# Intracellular metabolites of an untreated carbapenem-resistant Klebsiella pneumoniae clinical isolate (negative-mode LC-MS)

Cells of a clinical Klebsiella pneumoniae isolate that produces both KPC and NDM carbapenemases, and is highly resistant to meropenem, were grown overnight in LB broth. They were then adjusted to a fixed turbidity and incubated for 6 h without any drug, washed in buffered saline and pelleted. Small molecules extracted from the pellets were profiled by reversed-phase liquid chromatography-tandem mass spectrometry in negative ion mode and annotated against metabolite databases. These untreated cells served as the reference group in a study of a herbal injection, Reduning, combined with meropenem.

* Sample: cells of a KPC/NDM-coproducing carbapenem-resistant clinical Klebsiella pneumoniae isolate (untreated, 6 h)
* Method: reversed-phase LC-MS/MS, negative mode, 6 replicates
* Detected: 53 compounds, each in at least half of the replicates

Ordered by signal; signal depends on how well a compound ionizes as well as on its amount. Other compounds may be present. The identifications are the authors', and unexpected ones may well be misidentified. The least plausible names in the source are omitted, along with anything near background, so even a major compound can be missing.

| Compound | Seen in |
| --- | --- |
| PE 14:0_16:0 | 6/6 |
| Glutathione disulfide | 6/6 |
| Hypoxanthine | 6/6 |
| LPE 16:0 | 6/6 |
| Guanosine | 6/6 |
| LPE 16:1 | 6/6 |
| dTDP-rhamnose | 6/6 |
| LPE 18:1 | 6/6 |
| UDP-N-acetylmuramic acid | 6/6 |
| UDP-glucuronic acid | 6/6 |
| Adenine | 6/6 |
| FAD | 6/6 |
| PE 16:0_16:1 | 6/6 |
| Citric acid | 6/6 |
| UDP-galactose | 6/6 |
| Pantothenic acid | 6/6 |
| Riboflavin | 6/6 |
| Coenzyme A | 6/6 |
| LPG 16:0 | 6/6 |
| Nicotinic acid | 6/6 |
| NAD+ | 6/6 |
| Malic acid | 6/6 |
| N-Acetylglutamic acid | 6/6 |
| Xanthosine | 4/6 |
| Uridine | 6/6 |
| Xanthine | 6/6 |
| Tyrosine | 6/6 |
| Galactose 1-phosphate | 6/6 |
| Pseudouridine | 6/6 |
| NADP+ | 6/6 |
| Tryptophan | 6/6 |
| dTMP | 6/6 |
| UDP-N-acetylglucosamine | 6/6 |
| Deoxyguanosine | 6/6 |
| AMP | 6/6 |
| Citrulline | 6/6 |
| Ala-Ile | 6/6 |
| Lysine | 6/6 |
| Phenylalanine | 6/6 |
| N-Succinyl-LL-2,6-diaminopimelic acid | 6/6 |
| Pyridoxal 5'-phosphate | 6/6 |
| 3-Methyl-2-oxovaleric acid | 6/6 |
| Aspartic acid | 6/6 |
| Ketoleucine | 6/6 |
| CMP | 6/6 |
| 3-Phosphoglyceric acid | 6/6 |
| N2-Acetylornithine | 6/6 |
| GDP | 6/6 |
| Xanthosine 5'-monophosphate | 6/6 |
| Phenylpyruvic acid | 6/6 |
| 2-Isopropylmalic acid | 6/6 |
| Aconitic acid | 4/6 |
| cAMP | 4/6 |

Nucleotide sugars are prominent, including dTDP-rhamnose, UDP-N-acetylmuramic acid, UDP-glucuronic acid and UDP-galactose. These are activated building blocks for peptidoglycan, lipopolysaccharide and the capsule. Phosphatidylethanolamines and lysophosphatidylethanolamines with 14 to 18-carbon chains also rank high, but signal strength in an untargeted survey depends on how readily each compound ionizes, so the order is only a rough guide to amount.